**Lipids and acylcarnitines detected in pig heart after coronary occlusion and reperfusion (reverse-phase, positive ion mode)**

In Bama miniature pigs, two coronary arteries were blocked by balloons and then reopened, either the culprit vessel alone or both together, to study reperfusion injury after complete revascularization. Heart tissue was taken after 90 minutes of reperfusion, rinsed of blood with cold saline and analysed by untargeted metabolomics. This list gives the lipid-range compounds identified with positive-ion reverse-phase chromatography across all animals. Long-chain acylcarnitines, the fatty acid esters of carnitine that carry fatty acids into mitochondria through CPT1, are the focus of the study.

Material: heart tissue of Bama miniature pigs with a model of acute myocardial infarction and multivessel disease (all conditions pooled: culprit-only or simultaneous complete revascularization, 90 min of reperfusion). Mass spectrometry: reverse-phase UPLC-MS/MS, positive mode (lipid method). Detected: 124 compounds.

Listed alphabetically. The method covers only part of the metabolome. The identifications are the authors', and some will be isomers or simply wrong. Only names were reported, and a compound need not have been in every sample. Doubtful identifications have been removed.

* 7-Hydroxycholesterol
* alpha-Tocopherol
* Anandamide
* CAR 10:0
* CAR 10:0;OH
* CAR 10:1
* CAR 12:0
* CAR 12:1
* CAR 14:0
* CAR 14:1
* CAR 15:0
* CAR 16:0
* CAR 16:0;OH
* CAR 16:1
* CAR 17:0
* CAR 18:0
* CAR 18:1
* CAR 18:1;OH
* CAR 18:2
* CAR 18:3
* CAR 20:0
* CAR 20:1
* CAR 20:2
* CAR 20:3
* CAR 20:4
* CAR 22:0
* CAR 22:1
* CAR 22:2
* CAR 22:3
* CAR 22:4
* CAR 24:1
* CAR 8:0
* Cer 18:0;O2/16:0
* Cer 18:0;O2/18:0
* Cer 18:1;O2/16:0
* Cer 18:1;O2/18:0
* Cer 18:2;O2/16:0
* Cer 18:2;O2/18:0
* Cer 18:2;O2/22:0
* Cer 35:1;O2
* Cer 38:1;O2
* Cer 42:3;O2
* Cholest-4-en-3-one
* Cholesterol
* DG 18:0_20:4
* Heme
* LPC 16:0
* LPC 18:0
* LPC P-16:0
* LPE 16:0
* LPE 18:0
* LPE P-16:0
* LPE P-18:0
* LPE P-18:1
* PC 14:0_16:0
* PC 14:0_20:4
* PC 16:0_16:0
* PC 16:0_16:1
* PC 16:0_18:0
* PC 16:0_18:1
* PC 16:0_18:2
* PC 16:0_18:3
* PC 16:0_20:4
* PC 16:0_22:6
* PC 18:0_18:1
* PC 18:0_18:2
* PC 18:0_20:4
* PC 18:0_22:6
* PC 18:1_18:2
* PC 18:1_22:6
* PC 18:2_18:2
* PC 18:2_18:3
* PC 18:2_20:4
* PC P-16:0/16:0
* PC P-16:0/16:1
* PC P-16:0/18:1
* PC P-16:0/18:2
* PC P-16:0/20:4
* PE 16:0_16:0
* PE 16:0_18:1
* PE 16:0_18:2
* PE 16:0_20:4
* PE 16:0_22:6
* PE 18:0_18:1
* PE 18:0_18:2
* PE 18:0_20:4
* PE 18:0_22:6
* PE P-16:0/18:1
* PE P-16:0/18:2
* PE P-16:0/20:4
* PE P-18:0/18:1
* PE P-18:0/18:2
* PE P-18:0/20:4
* PG 16:0_18:1
* Phytosphingosine
* PS 18:0_18:1
* SM 18:0;O2/16:0
* SM 18:0;O2/22:0
* SM 18:1;O2/14:0 or SM 16:1;O2/16:0
* SM 18:1;O2/16:0;O
* SM 18:1;O2/18:0
* SM 18:1;O2/18:1 or SM 18:2;O2/18:0
* SM 18:1;O2/22:0
* SM 18:1;O2/22:1 or SM 18:2;O2/22:0 or SM 16:1;O2/24:1
* SM 18:1;O2/23:0
* SM 18:1;O2/24:0
* SM 18:1;O2/24:1 or SM 18:2;O2/24:0
* SM 18:2;O2/16:0 or SM 18:1;O2/16:1
* SM 33:1;O2
* SM 34:1;O2
* SM 35:1;O2
* SM 36:0;O2
* SM 37:1;O2
* SM 38:0;O2
* SM 38:1;O2
* SM 38:2;O2
* SM 39:1;O2
* SM 41:2;O2
* SM 42:3;O2
* Spermine
* Sphingadienine
* Sphinganine
* Sphingosine
* Stearoyl ethanolamide

Acylcarnitines with chains of 8 to 24 carbons were detected, including hydroxylated forms such as CAR 16:0;OH and CAR 18:1;OH. Plasmalogen phosphatidylcholines and phosphatidylethanolamines are numerous, which is characteristic of cardiac membranes. Heme and alpha-tocopherol were also identified.